**Lipids detected in human left ventricular heart tissue by negative-mode lipidomics**

Left ventricular heart tissue from children with Barth syndrome and from adult non-failing donor hearts was freeze-dried and analysed by reversed-phase liquid chromatography–mass spectrometry in negative ionization mode. Barth syndrome is an X-linked disorder caused by loss of TAFAZZIN, the enzyme that remodels monolysocardiolipin into mature cardiolipin, and it commonly presents with cardiomyopathy. The list gives lipid names detected across all hearts together, without amounts, so it describes what heart tissue contains rather than any difference between groups.

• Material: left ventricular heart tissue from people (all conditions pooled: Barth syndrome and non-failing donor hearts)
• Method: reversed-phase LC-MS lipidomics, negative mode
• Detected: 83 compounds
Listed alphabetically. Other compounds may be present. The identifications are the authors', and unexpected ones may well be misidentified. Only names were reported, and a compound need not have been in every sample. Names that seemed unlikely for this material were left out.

• Arachidic acid
• FA 16:1
• FA 18:1
• FA 18:2
• FA 18:2;O
• FA 18:3
• FA 20:1
• FA 20:2
• FA 20:3
• FA 20:4
• FA 20:4;O
• FA 20:5
• FA 22:1
• FA 22:4
• FA 22:5
• FA 22:6
• Heptadecanoic acid
• LPE 16:0
• LPE 18:0
• LPE 18:1
• LPE 18:2
• LPE 20:4
• LPE 22:6
• LPE P-16:0
• LPE P-18:0
• LPE P-18:1
• LPI 18:1
• LPI 20:4
• LPS 18:0
• LPS 18:1
• LPS 20:4
• LPS 22:6
• Myristic acid
• Palmitic acid
• PE P-30:1
• PE P-32:0
• PE P-32:1
• PE P-34:0
• PE P-34:1
• PE P-34:2
• PE P-34:3
• PE P-34:4
• PE P-36:0
• PE P-36:1
• PE P-36:2
• PE P-36:3
• PE P-36:4
• PE P-36:5
• PE P-36:6
• PE P-38:0
• PE P-38:1
• PE P-38:2
• PE P-38:3
• PE P-38:4
• PE P-38:5
• PE P-38:6
• PE P-40:1
• PE P-40:2
• PE P-40:3
• PE P-40:4
• PE P-40:5
• PE P-40:6
• PE P-40:7
• Pentadecanoic acid
• PS 34:0
• PS 34:1
• PS 34:2
• PS 36:1
• PS 36:2
• PS 36:3
• PS 36:4
• PS 38:1
• PS 38:2
• PS 38:3
• PS 38:4
• PS 38:5
• PS 38:6
• PS 40:3
• PS 40:4
• PS 40:5
• PS 40:6
• PS 40:7
• Stearic acid

Phosphatidylethanolamine plasmalogens with a wide range of chain lengths and unsaturation, lysophosphatidylethanolamines, lysophosphatidylinositols, phosphatidylserines and their lyso forms, and free fatty acids are among the lipids listed. The many species carrying polyunsaturated chains such as 20:4, 22:5 and 22:6 fit the membrane composition of heart muscle. Because diseased and control hearts are pooled, the list cannot say which species belong to either group.